**CL 70:8**

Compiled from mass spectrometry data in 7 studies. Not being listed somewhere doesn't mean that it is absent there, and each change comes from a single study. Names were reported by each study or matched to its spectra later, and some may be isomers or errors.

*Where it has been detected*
* skeletal muscle (Homo sapiens) | 1 study
* heart left ventricle (Homo sapiens) | 1 study
* skin fibroblasts (Homo sapiens) | 1 study
* gastrocnemius muscle (Mus musculus) | 1 study
* heart (Mus musculus) | 1 study
* inner ear (Mus musculus) | 1 study
* brown adipose tissue (Mus musculus) | 1 study
* RAW264.7 cells (Mus musculus) | 1 study